Leaf and fine-root metabolite differences in field-grown Plantago lanceolata

Ribwort plantain (Plantago lanceolata) is a rosette-forming grassland herb. Its leaves and fine roots were sampled at peak biomass from plots of the Jena Experiment, a grassland experiment in which plots differ in sown species richness, and samples from across that gradient are combined. Extracts were profiled by untargeted reversed-phase LC-MS in positive mode, with compound names assigned putatively from fragmentation spectra.

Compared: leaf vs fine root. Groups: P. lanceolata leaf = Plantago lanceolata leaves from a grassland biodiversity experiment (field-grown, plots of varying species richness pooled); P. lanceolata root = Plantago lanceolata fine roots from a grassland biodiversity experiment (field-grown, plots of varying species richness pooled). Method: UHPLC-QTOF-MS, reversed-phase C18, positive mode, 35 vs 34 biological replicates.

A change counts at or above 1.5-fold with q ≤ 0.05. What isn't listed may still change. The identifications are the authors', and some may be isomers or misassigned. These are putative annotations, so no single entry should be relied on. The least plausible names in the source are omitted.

Of 60 compounds compared, 4 were higher and 4 lower in “P. lanceolata leaf” than in “P. lanceolata root”.

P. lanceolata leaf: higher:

| Molecule | Fold |
| --- | --- |
| Chrysoeriol | 66× |
| Ferulic acid | 7.3× |
| Vanillin | 6.2× |
| Gallic acid | 5.7× |

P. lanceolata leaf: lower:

| Compound | Fold |
| --- | --- |
| LPE 18:2 | 3× |
| MGMG 18:2 | 2.9× |
| Pantothenic acid | 2.1× |
| LPE 16:0 | 1.7× |

The flavone chrysoeriol is strongly leaf-biased, as are several simple phenolics: ferulic acid, vanillin and gallic acid. Fine roots hold more lysophosphatidylethanolamines (LPE 18:2 and 16:0), the monoacylglycerol-type lipid MGMG 18:2 and pantothenic acid.